Title: Hemolymph plasma metabolites of Pacific white shrimp (Litopenaeus vannamei) after Vibrio parahaemolyticus infection versus saline

Shrimp injected every 24 h with a control double-stranded RNA against green fluorescent protein were then challenged either with Vibrio parahaemolyticus, a bacterium that causes disease in farmed shrimp, or with sterile saline. Plasma was collected 24 h later into cold EDTA, cleared of hemocytes and bacteria, and compared by untargeted positive-mode LC-MS/MS. Each sample pools hemolymph from several shrimp.

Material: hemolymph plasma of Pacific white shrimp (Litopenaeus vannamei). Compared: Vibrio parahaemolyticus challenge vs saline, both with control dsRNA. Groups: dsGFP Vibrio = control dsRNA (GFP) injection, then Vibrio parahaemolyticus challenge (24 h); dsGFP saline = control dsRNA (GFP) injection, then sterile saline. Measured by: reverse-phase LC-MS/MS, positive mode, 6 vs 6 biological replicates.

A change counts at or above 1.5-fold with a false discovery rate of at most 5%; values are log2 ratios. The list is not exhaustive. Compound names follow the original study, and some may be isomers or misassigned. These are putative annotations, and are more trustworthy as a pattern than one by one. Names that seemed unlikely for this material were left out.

Of 32 compounds compared, 2 were higher and 7 lower in “dsGFP Vibrio” than in “dsGFP saline”.

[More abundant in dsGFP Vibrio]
metabolite	log2 fold change	consistent replicates
Xanthine	+3.6	6/6
CAR 4:0	+1.2	6/6

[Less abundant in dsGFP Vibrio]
name	log2 fold change	consistent replicates
Riboflavin	-2.2	6/6
Glycerophosphocholine	-1.1	6/6
LPC 18:1	-0.9	6/6
LPC 16:0	-0.9	6/6
Pyroglutamic acid	-0.8	6/6
Guanine	-0.8	6/6
Guanosine	-0.7	6/6

Xanthine shows the largest rise with infection while guanine and guanosine fall, pointing to a shift in purine turnover; xanthine is a low-intensity signal, so its fold change is imprecise. Riboflavin, glycerophosphocholine and lysophosphatidylcholines are lower in infected plasma, and butyrylcarnitine is higher.